# Lemna paucicostata whole plants treated with coronatine from inoculation versus untreated, day 27

Coronatine, a Pseudomonas syringae toxin, mimics the plant hormone jasmonoyl-isoleucine and activates jasmonate signalling, which drives defence responses and many secondary metabolic pathways. Duckweed (Lemna paucicostata) plants in liquid half-strength MS medium received 1 µM coronatine at inoculation and were harvested after 27 days, together with untreated cultures of the same age. Freeze-dried whole plants were extracted with methanol and profiled by gas chromatography-mass spectrometry after derivatization.

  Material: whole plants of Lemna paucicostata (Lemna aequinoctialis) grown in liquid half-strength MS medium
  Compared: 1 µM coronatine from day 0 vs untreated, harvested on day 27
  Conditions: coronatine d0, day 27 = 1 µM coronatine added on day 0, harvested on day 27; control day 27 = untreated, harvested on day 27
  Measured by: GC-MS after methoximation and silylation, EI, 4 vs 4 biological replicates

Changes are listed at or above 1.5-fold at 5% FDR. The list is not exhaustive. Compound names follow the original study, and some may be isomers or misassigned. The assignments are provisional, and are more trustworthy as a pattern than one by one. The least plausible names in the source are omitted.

Of 44 compounds compared, 7 were higher and 6 lower in “coronatine d0, day 27” than in “control day 27”.

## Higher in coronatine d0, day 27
  myo-Inositol	2.2x
  Threonic acid 1,4-lactone	2.1x
  Caffeic acid	1.9x
  Lysine	1.8x
  Isoleucine	1.7x
  Threonine	1.6x
  Aspartic acid	1.6x

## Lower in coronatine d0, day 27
  MG 16:0	2.3x
  Stigmasterol	1.9x
  Glycine	1.9x
  Pyroglutamic acid	1.6x
  3-Hydroxy-3-methylglutaric acid	1.6x
  Ascorbic acid	1.5x

The hydroxycinnamic acid caffeic acid rises along with myo-inositol and several amino acids including lysine, isoleucine, threonine and aspartic acid. Ascorbic acid is lower while threonic acid 1,4-lactone, a known ascorbate breakdown product, is higher. Pyroglutamic acid in this type of analysis can partly form from glutamine and glutamate during preparation.